Fructoselysine

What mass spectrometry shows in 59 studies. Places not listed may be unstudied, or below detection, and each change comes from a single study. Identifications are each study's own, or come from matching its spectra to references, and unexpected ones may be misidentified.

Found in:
* blood plasma (Homo sapiens)	9 studies
* blood serum (Mus musculus)	7 studies
* blood serum (Homo sapiens)	5 studies
* feces (Homo sapiens)	5 studies
* liver (Mus musculus)	3 studies
* urine (Homo sapiens)	2 studies
* breast milk (Homo sapiens)	2 studies
* intestinal contents (Mus musculus)	2 studies
* brain (Mus musculus)	2 studies
* grain (Oryza sativa)	2 studies
* blood serum (Rattus norvegicus)	2 studies
* leaf (Amaranthus caudatus)	1 study
* seed (Amaranthus caudatus)	1 study
* leaf (Amaranthus cruentus)	1 study
* seed (Amaranthus cruentus)	1 study
* leaf (Amaranthus hypochondriacus)	1 study
* seed (Amaranthus hypochondriacus)	1 study
* taproot (Beta vulgaris)	1 study
* kefir (Bos taurus)	1 study
* saliva (Homo sapiens)	1 study
* colostrum (Homo sapiens)	1 study
* vitreous humor (Homo sapiens)	1 study
* Ramos cells (Homo sapiens)	1 study
* skin (Homo sapiens)	1 study
* patient-derived xenograft tumor (Homo sapiens with Mus musculus)	1 study
* breast tumor (Homo sapiens)	1 study
* meconium (Homo sapiens)	1 study
* glioblastoma xenograft (Homo sapiens with Mus musculus)	1 study
* pancreas (Homo sapiens)	1 study
* Panc 10.05 cells (Homo sapiens)	1 study
* ISE6 cells (Ixodes scapularis)	1 study
* ISE6 cells (Ixodes scapularis with Anaplasma phagocytophilum)	1 study
* ISE6 cells (Ixodes scapularis with Borrelia burgdorferi)	1 study
* ISE6 cells (Ixodes scapularis with Rickettsia buchneri)	1 study
* MSIE cells (Mus musculus)	1 study
* cecal contents (Mus musculus)	1 study
* gastrocnemius muscle (Mus musculus)	1 study
* blood plasma (Mus musculus)	1 study
* epididymal white adipose tissue (Mus musculus)	1 study
* visceral white adipose tissue (Mus musculus)	1 study
* prostate (Mus musculus)	1 study
* placenta (Mus musculus)	1 study
* fetal serum (Mus musculus)	1 study
* quadriceps muscle (Mus musculus)	1 study
* striatum (Mus musculus)	1 study
* feces (Mus musculus)	1 study
* blood serum (Ovis aries)	1 study
* cecal content (Rattus norvegicus)	1 study
* blood serum (Sus scrofa)	1 study
* heart (Sus scrofa)	1 study
* leaf (Vitis vinifera)	1 study
* kefir (microbial community with Bos taurus)	1 study
* supragingival dental plaque (microbial community with Homo sapiens)	1 study

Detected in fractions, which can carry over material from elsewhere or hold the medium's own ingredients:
* cultured cells, culture medium (Enterococcus faecalis)	1 study
* cultured cells, culture medium (Klebsiella aerogenes)	1 study
* cultured cells, culture medium (Morganella morganii)	1 study
* MSIE cells, culture medium (Mus musculus)	1 study
* cultured cells, culture medium (Providencia stuartii)	1 study
* cultured cells, culture medium (Saccharomyces cerevisiae)	1 study
* cultured cells, culture medium (Saccharomyces cerevisiae with Weissella confusa)	1 study
* cultured cells, culture medium (Staphylococcus aureus)	1 study
* cultured cells, culture medium (Weissella confusa)	1 study

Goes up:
* antibiotic treatment vs untreated — feces of female C57BL/6J mice — 6.7x (n=8)
* multiplex Hd2/Hd4/Hd5/GS3/GN1a/Sd1 mutant vs wild type — dehusked grain of Hassawi red rice (Oryza sativa) — 1.7x (n=3)
* 12 h kefir fermentation vs unfermented milk (0 h) — whey of UHT cow milk fermented with kefir grains at 25 °C — 2x (n=4)
* 120 d storage at 5 °C vs at harvest — taproots of greenhouse-grown sugarbeet (Beta vulgaris) plants — 2.5x (n=6)
* 120 d storage at 12 °C vs at harvest — taproots of greenhouse-grown sugarbeet (Beta vulgaris) plants — 3.6x (n=6)
* ultra-processed diet vs unprocessed diet (2 weeks each, crossover) — urine (spot and 24-h) of adults in an inpatient feeding trial — 1.7x (n=20)

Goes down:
* high-fat diet vs standard diet, wild type — blood serum of adult male C57BL/6J mice — 2.2x (n=4)
* calorie restriction (fasted overnight) vs ad libitum feeding (not fasted) — blood serum of 87-week-old female C57BL/6J mice — 2.2x (n=8)
* calorie restriction in two meals (fasted overnight) vs ad libitum feeding (not fasted) — blood serum of 87-week-old female C57BL/6J mice — 2.2x (n=8)
* postnatal day 56 vs postnatal day 21, vehicle-treated — mid-brain segment including basal ganglia of C57BL/6 mice — 2x (n=6)
* PDAC tumor vs non-tumor pancreatic tissue — pancreatic tissue from patients with pancreatic ductal adenocarcinoma — 1.8x (n=33)
* Hi-MYC vs wild type, both on high-fat diet — dorsolateral prostate lobes of 24-week-old FVB mice — 2.5x (n=6)
* clenbuterol (5 days) vs regular water, both overnight fasted — quadriceps muscle of adult male C57BL/6NTac mice — 1.6x (n=7)
* cultivar Emerald Tassels vs Coral Fountain — mature grains of Amaranthus caudatus — 1.5x (n=3)
* cultivar Hopi Red Dye vs Golden Giant — mature grains of Amaranthus cruentus — 4.1x (n=3)